## Metabolite changes in fresh-cut iceberg lettuce (Lactuca sativa) midribs of a fast-browning cultivar after 5 days at 7 °C

Midribs from a fast-browning iceberg lettuce cultivar were cut and compared just after cutting and after 5 days of storage at 7 °C. Cutting wounds the tissue and induces the phenylpropanoid pathway, whose caffeoyl esters can be oxidized by polyphenol oxidase to brown pigments. Lettuce also contains bitter sesquiterpene lactones such as lactucin and lactucopicrin. Compounds were profiled by untargeted reversed-phase LC-MS in negative mode and identified tentatively by accurate mass.

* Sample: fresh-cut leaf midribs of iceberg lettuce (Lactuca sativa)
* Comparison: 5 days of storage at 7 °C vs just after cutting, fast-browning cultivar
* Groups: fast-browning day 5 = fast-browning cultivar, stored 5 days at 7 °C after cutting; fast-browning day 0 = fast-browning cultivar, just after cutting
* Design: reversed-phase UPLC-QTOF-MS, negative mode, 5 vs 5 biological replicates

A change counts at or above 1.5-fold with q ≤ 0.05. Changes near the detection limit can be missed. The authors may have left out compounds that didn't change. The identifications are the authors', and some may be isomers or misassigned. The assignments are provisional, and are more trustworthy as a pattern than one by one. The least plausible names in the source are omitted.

Of 16 compounds compared, 2 were higher and 13 lower in “fast-browning day 5” than in “fast-browning day 0”.

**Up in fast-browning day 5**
molecule	fold_change	consistent_replicates
Dicaffeoylquinic acid	14x	5/5
Chicoric acid	4.6x	5/5

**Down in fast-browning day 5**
metabolite	fold_change	consistent_replicates
Lactucopicrin 15-oxalate	17x	5/5
Lactucopicrin	9.6x	5/5
9-Hydroperoxy-12,13-epoxy-10-octadecenoic acid	4.8x	5/5
9S,10S,11R-Trihydroxy-12Z-octadecenoic acid	3.7x	5/5
Phenylalanine	3.5x	5/5
Tryptophan	3.2x	5/5
Tyrosine	3.2x	5/5
Lactucin	3x	2/2
LPI 18:3	2.7x	2/2
Pantothenic acid	2.5x	5/5
11beta,13-Dihydrolactucopicrin	2.5x	5/5
LPE 16:0	2.1x	5/5
LPE 18:0	2.1x	5/5

The caffeoyl esters dicaffeoylquinic acid and chicoric acid rise with storage. Falling compounds include the sesquiterpene lactones lactucopicrin, its 15-oxalate and lactucin, the aromatic amino acids, oxidized C18 fatty acids and several lysophospholipids. Identifications rest on exact mass and may include isomers.